Title: Polar metabolites and lipids in semen of young men (HILIC LC-MS, positive ion mode)

Semen from healthy men aged 26 to 30 was frozen after liquefaction and extracted with cold methanol, acetonitrile and water. The extract was analysed by hydrophilic-interaction chromatography with high-resolution mass spectrometry in positive ion mode, which favours amines, carnitines and choline-containing lipids. The epididymis concentrates free carnitine and acetylcarnitine into seminal fluid, where sperm use them in energy metabolism.

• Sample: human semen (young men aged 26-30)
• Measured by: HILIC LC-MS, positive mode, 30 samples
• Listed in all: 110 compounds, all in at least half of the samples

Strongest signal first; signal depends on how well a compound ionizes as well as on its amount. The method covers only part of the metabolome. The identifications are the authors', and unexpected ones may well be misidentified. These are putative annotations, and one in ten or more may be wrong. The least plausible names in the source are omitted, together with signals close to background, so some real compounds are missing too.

1. CAR 4:0
2. CAR 2:0
3. Carnitine
4. CAR 5:0
5. LPC 16:0
6. Tyrosine
7. PC 16:0_22:6
8. LPC 18:0
9. Arginine
10. Uracil
11. Creatine
12. N-Acetylglucosamine
13. Adenosine
14. 3-Hydroxybutyrylcarnitine
15. PC O-16:0/22:6
16. Phenylalanine
17. LPE 18:0
18. His-Gly
19. PC 16:0_18:2
20. His-Pro
21. Creatinine
22. Lysine
23. CAR 6:0
24. Cholesterol
25. Glutamic acid
26. Valine
27. Leu-Glu
28. Glu-Ser
29. Hypoxanthine
30. CAR 16:0
31. CAR 3:0
32. 3-Hydroxyisovalerylcarnitine
33. Asn-Lys
34. Glutarylcarnitine
35. Threonine
36. MG 16:0
37. CAR 18:1
38. Isoleucine
39. Aspartic acid
40. Lys-Leu
41. N1-Methyl-2-pyridone-5-carboxamide
42. MG 18:0
43. Arg-Gln
44. Arg-Leu
45. PC 18:1_18:1
46. PE 16:0_22:6
47. Glu-Arg
48. Ergothioneine
49. Asp-Arg
50. Betaine
51. 7-Methylguanine
52. Asp-Gln
53. 5'-Methylthioadenosine
54. Lys-Ala
55. LPC O-16:0
56. LPC 18:1
57. CAR 8:0
58. CAR 14:0
59. Nicotinamide
60. 7-Methylguanosine
61. Asparagine
62. Gly-Asp
63. Gly-Arg
64. Malonylcarnitine
65. CAR 18:2
66. Alanine
67. Glycerophosphoethanolamine
68. Arg-Ser
69. LPC 14:0
70. CAR 12:0
71. Asp-Glu
72. Glu-Ala
73. CAR 10:0
74. Arg-Pro
75. Sphingosine
76. N-Acetylputrescine
77. His-Leu
78. Gly-Ser
79. Spermidine
80. Guanine
81. SM 34:1;O2
82. Gly-Tyr
83. N6,N6,N6-Trimethyllysine
84. 3-Methylcytidine
85. Leu-Leu
86. Caffeine
87. N2,N2-Dimethylguanosine
88. Arg-Val
89. 4-Guanidinobutanoic acid
90. Asn-Arg
91. AMP
92. FA 20:3
93. Ile-Tyr
94. N1-Acetylspermidine
95. NAD+
96. Cotinine
97. PI 18:0_20:4
98. CMP
99. Arg-Tyr
100. S-Adenosylmethionine
101. 2-Aminoadipic acid
102. Asp-Trp
103. Guanosine
104. Asp-Asp
105. 5-Acetylamino-6-amino-3-methyluracil
106. Sphinganine
107. 5-Hydroxylysine
108. Arg-Asn
109. Urea
110. 3-Methylhistidine

Free carnitine and short-chain acylcarnitines such as butyryl-, acetyl- and isovaleryl-carnitine fill the top of the list, in keeping with the large epididymal supply of carnitine to semen. Lysophosphatidylcholines and phosphatidylcholines with docosahexaenoic acid also rank high, and docosahexaenoic acid is abundant in sperm membranes. Caffeine and cotinine are detected, which shows that dietary and environmental exposures reach semen.